Tunicamycin effects on apolar lipids in roots of Arabidopsis bzip60 mutant seedlings

Seedlings of the Arabidopsis bzip60-3 mutant were grown for 14 days on 100 ng/ml tunicamycin or on DMSO alone, and their roots were profiled for apolar lipids by reversed-phase LC-MS/MS in positive mode. bZIP60 is a membrane-anchored transcription factor of the plant unfolded protein response. It is activated when IRE1 splices its mRNA. Tunicamycin triggers this pathway by inhibiting N-linked glycosylation in the endoplasmic reticulum.

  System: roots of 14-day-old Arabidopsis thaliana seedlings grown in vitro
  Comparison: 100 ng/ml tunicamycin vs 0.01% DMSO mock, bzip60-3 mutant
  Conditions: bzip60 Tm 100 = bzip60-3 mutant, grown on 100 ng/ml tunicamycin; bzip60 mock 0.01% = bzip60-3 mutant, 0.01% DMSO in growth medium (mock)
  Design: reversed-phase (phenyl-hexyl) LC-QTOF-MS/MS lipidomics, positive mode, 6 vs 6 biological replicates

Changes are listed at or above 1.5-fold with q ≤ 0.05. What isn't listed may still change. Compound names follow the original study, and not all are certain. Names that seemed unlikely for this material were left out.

Of 97 compounds compared, 1 was higher and none lower in “bzip60 Tm 100” than in “bzip60 mock 0.01%”.

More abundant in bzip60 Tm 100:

| compound | fold | replicates agreeing |
| --- | --- | --- |
| PE 36:2 | 1.5x | 6/6 |

PE 36:2 passes the threshold, with a modest rise.